# Small molecules in serum of control C57BL/6 mice on standard diet (LC-MS, positive mode)

Male C57BL/6 mice on standard laboratory chow and standard housing were the control group in a study of heart injury induced by isoproterenol, a synthetic β-adrenergic agonist. Instead of the drug, they were given daily saline injections for seven days. Serum was taken after an overnight fast, extracted with methanol and analysed by reverse-phase LC-MS in positive ion mode.

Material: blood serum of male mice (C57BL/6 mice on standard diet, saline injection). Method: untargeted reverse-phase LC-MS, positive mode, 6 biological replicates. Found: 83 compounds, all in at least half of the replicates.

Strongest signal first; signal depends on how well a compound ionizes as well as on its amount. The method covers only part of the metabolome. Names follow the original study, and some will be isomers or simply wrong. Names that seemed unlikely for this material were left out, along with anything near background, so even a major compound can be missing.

1. LPC 16:0
2. LPC 18:2
3. LPC 18:0
4. LPC 18:1
5. LPC 22:6
6. LPC 20:4
7. LPE 22:6
8. LPC 16:1
9. LPC 20:3
10. LPE 18:2
11. Isoleucine
12. LPC 20:5
13. LPE 20:4
14. Glycerophosphocholine
15. LPC 22:5
16. CAR 2:0
17. SM 34:1;O2
18. Creatine
19. LPE 16:0
20. PC 16:0_20:5
21. LPE 18:0
22. LPE 18:1
23. Carnitine
24. LPC 15:0
25. Choline
26. LPC 14:0
27. LPC O-16:0
28. Valine
29. Docosahexaenoic acid
30. CAR 18:1
31. CAR 16:0
32. Arginine
33. Nicotinamide
34. Lysine
35. Proline
36. S1P
37. Methionine sulfoxide
38. Uric acid
39. CAR 18:2
40. CAR 16:1
41. alpha-Linolenic acid
42. N1-Methyl-4-pyridone-3-carboxamide
43. CAR 14:0
44. EPA
45. Taurine
46. CAR 14:1
47. Pyroglutamic acid
48. 12,13-DiHOME
49. Histidine
50. Trigonelline
51. gamma-Glu-Leu
52. Pantothenic acid
53. FA 16:1
54. Ornithine
55. CAR 18:0
56. Equol 4'-O-glucuronide
57. CAR 4:0
58. CAR 3:0
59. CAR 12:0
60. Indole-3-propionic acid
61. Docosapentaenoic acid
62. Hippuric acid
63. Hexanoylglycine
64. Allantoin
65. Taurohyocholic acid
66. Urocanic acid
67. gamma-Glu-Ile
68. CAR 6:0
69. Taurodeoxycholic acid
70. Vaccenic acid
71. Sphinganine
72. 2-Methylbutyrylcarnitine
73. CAR 10:0
74. CAR 8:0
75. Riboflavin
76. Cytidine
77. Taurocholic acid
78. Cholic acid
79. 5-Hydroxyindoleacetic acid
80. Biliverdin
81. Indole-3-acetic acid
82. Daidzein
83. Equol 7-O-glucuronide

Lysophospholipids lead the list, mainly LPC 16:0, LPC 18:2 and other lysophosphatidylcholines, with lysophosphatidylethanolamines further down. Amino acids, creatine, free carnitine and a series of acylcarnitines from acetylcarnitine to long-chain species follow. Equol glucuronide and daidzein reflect soy isoflavones, probably from the chow.